Metabolite profiles of wild-type, ASN2-deleted and asparagine-supplemented ASN2-deleted Candida glabrata in DMEM

ASN2 encodes an asparagine synthetase, which makes asparagine from aspartate using glutamine and ATP. Standard DMEM contains no asparagine, so a deletion strain depends on whatever synthesis remains. Wild-type Candida glabrata, the ASN2 deletion strain, and the deletion strain given 1 mM L-asparagine were each incubated in DMEM for 3 h before targeted LC-MS/MS of central metabolites.

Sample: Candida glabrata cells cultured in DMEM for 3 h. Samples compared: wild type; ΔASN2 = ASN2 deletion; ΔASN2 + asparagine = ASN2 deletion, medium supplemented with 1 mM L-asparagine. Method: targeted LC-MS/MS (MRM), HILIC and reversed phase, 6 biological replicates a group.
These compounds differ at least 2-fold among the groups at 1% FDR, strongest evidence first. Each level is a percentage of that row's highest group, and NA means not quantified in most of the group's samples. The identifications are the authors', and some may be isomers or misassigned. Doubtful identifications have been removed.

| name | wild type | ΔASN2 | ΔASN2 + asparagine |
| --- | --- | --- | --- |
| dAMP | 4 | 100 | 7 |
| dTMP | <1 | 100 | 6 |
| Guanosine | 5 | 100 | 5 |
| Cysteine | 100 | 4 | 74 |
| Gluconic acid | 91 | 10 | 100 |
| Trehalose 6-phosphate | 9 | 100 | 13 |
| Glyceric acid | 80 | 11 | 100 |
| GMP | 11 | 100 | 24 |
| N-Acetylglucosamine 1-phosphate | 12 | 100 | 18 |
| Oxalic acid | 21 | 100 | 23 |
| Glutathione disulfide | 18 | 100 | 21 |
| Glutathione | 91 | 11 | 100 |
| 2-Hydroxyglutaric acid | 12 | 100 | 33 |
| Uracil | 97 | 28 | 100 |
| Fumaric acid | 100 | 18 | 96 |
| Fructose 1,6-bisphosphate | 20 | 100 | 21 |
| UDP-N-acetylglucosamine | 31 | 100 | 34 |
| Thiamine pyrophosphate | 30 | 100 | 39 |
| Sedoheptulose 7-phosphate | 85 | 21 | 100 |
| UMP | 30 | 100 | 39 |
| AMP | 16 | 100 | 39 |
| Glutamine | 39 | 100 | 31 |
| 2-Oxoglutaric acid | 19 | 100 | 31 |
| Pyruvic acid | 30 | 100 | 31 |
| Isoleucine | 100 | 29 | 61 |
| Methionine | 100 | 30 | 61 |
| Asparagine | 100 | 29 | 67 |
| UDP | 32 | 100 | 47 |
| Proline | 100 | 36 | 70 |
| NADP+ | 25 | 100 | 38 |
| Leucine | 100 | 32 | 61 |
| Adenine | 100 | 31 | 98 |
| Glycerophosphoric acid | 39 | 100 | 37 |
| ATP | 59 | 27 | 100 |
| Valine | 100 | 33 | 69 |
| Tryptophan | 100 | 34 | 64 |
| Glucose | 54 | 100 | 20 |
| Glyceraldehyde 3-phosphate | 41 | 100 | 41 |
| Citric acid | 45 | 100 | 46 |
| NAD+ | 54 | 28 | 100 |
| Tyrosine | 100 | 37 | 67 |
| Phenylalanine | 100 | 38 | 75 |
| Acetyl-CoA | 22 | 100 | 27 |
| Argininosuccinic acid | 100 | 32 | 48 |
| Ribose | 100 | 35 | 83 |
| Anthranilic acid | 48 | 100 | 27 |
| Malic acid | 89 | 47 | 100 |
| Histidine | 100 | 62 | 42 |
| N-Acetylglucosamine 6-phosphate | 29 | 100 | 39 |
| Glycine | 100 | 43 | 67 |
| Glucose 6-phosphate | 87 | 48 | 100 |
| Uridine | 100 | 49 | 92 |
| Orotic acid | 43 | 100 | 60 |

Asparagine is lowest in the deletion strain and partly recovers with supplementation. The same pattern holds for branched-chain and aromatic amino acids and cysteine, while glutathione, also lowest in the deletion strain, recovers fully. Deoxynucleotides (dAMP, dTMP), guanosine, trehalose 6-phosphate and glutathione disulfide instead peak sharply in the unsupplemented deletion strain, and the supplemented strain largely resembles wild type for these compounds.